Polar metabolites in human red blood cells compared with plasma from the same donors

Heparinised blood from fasted healthy adults was separated by a gentle low-speed spin into red blood cells and plasma, and both were analysed by negative-mode HILIC LC-MS. Red blood cells have no mitochondria and rely on glycolysis and the pentose phosphate pathway. Plasma carries circulating nutrients and waste products.

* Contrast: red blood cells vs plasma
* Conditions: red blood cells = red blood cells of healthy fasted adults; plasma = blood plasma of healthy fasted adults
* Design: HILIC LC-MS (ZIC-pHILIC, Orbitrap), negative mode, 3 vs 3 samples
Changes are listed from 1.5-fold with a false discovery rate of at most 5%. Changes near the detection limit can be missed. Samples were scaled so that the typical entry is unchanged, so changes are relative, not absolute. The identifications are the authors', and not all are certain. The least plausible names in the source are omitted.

Of 51 compounds compared, 18 were higher and 11 lower in “red blood cells” than in “plasma”.

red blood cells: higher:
compound	fold	consistent replicates
Fructose 1,6-bisphosphate	510×	3/3
Diphosphoglyceric acid	430×	3/3
Phosphoenolpyruvic acid	88×	3/3
Phosphoglyceric acid	38×	3/3
GTP	26×	3/3
6-Phosphogluconic acid	22×	3/3
Pentose phosphate	20×	3/3
GDP	12×	3/3
UDP-glucose	9.8×	3/3
Glucose 6-phosphate	7.8×	3/3
UDP-glucuronic acid	5.9×	3/3
Fructose 6-phosphate	5.6×	3/3
Gluconic acid	4.2×	3/3
Glycerol 2-phosphate	3.5×	3/3
UDP-N-acetylglucosamine	2.4×	3/3
CTP	2.3×	3/3
Aspartic acid	2.3×	3/3
UMP	2.2×	3/3

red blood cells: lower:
name	fold	consistent replicates
Guanosine	7.3×	2/2
Citric acid	6.8×	3/3
Succinic acid	2.3×	3/3
Glyceric acid	2.1×	3/3
Indoxyl sulfate	2×	3/3
Quinolinic acid	1.9×	3/3
Chenodeoxycholic acid	1.9×	3/3
Taurine	1.9×	3/3
Lysine	1.7×	3/3
Serine	1.6×	3/3
myo-Inositol	1.6×	3/3

Compounds higher in red cells include glycolytic intermediates, led by fructose 1,6-bisphosphate, 2,3-diphosphoglycerate and phosphoenolpyruvate, together with pentose phosphate intermediates, guanine nucleotides and nucleotide sugars. Citrate, succinate, guanosine and microbial or dietary solutes such as indoxyl sulfate are higher in plasma. The low-speed spin leaves some plasma in the cell pellet and some cells in the plasma, which may blunt the differences.